Glyoxylic acid

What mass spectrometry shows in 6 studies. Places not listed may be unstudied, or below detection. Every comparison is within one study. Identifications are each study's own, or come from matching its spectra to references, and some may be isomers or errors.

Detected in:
* cultured cells (Escherichia coli); 1 study
* HCCLM3 cells (Homo sapiens); 1 study
* blood plasma (Homo sapiens); 1 study
* ascending aorta (Homo sapiens); 1 study
* blood plasma (Mus musculus); 1 study
* liver (Mus musculus); 1 study